Plasma metabolites in early-stage rheumatoid arthritis compared with healthy adults (positive-mode HILIC)

Fasting plasma was taken from untreated patients with active rheumatoid arthritis at the earliest of four stages defined by the 2010 classification score, and from healthy adults at the same hospital. Polar metabolites were measured by untargeted hydrophilic interaction liquid chromatography with tandem mass spectrometry in positive ion mode.

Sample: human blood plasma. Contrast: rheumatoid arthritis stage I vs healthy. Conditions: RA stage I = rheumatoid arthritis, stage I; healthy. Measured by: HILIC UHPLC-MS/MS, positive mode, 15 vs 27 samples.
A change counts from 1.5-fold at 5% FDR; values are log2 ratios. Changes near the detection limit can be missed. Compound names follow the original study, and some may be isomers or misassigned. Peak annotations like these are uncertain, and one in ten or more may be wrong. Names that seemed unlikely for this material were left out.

Of 38 compounds tested, 1 was higher and none lower in “RA stage I” than in “healthy”.

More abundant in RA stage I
Pro-Gly: +2.2, 14/15 agree.

The dipeptide Pro-Gly is higher in early rheumatoid arthritis than in healthy adults. As a single name from an untargeted survey of free-living people, it should be treated as a lead rather than a marker, and diet may contribute.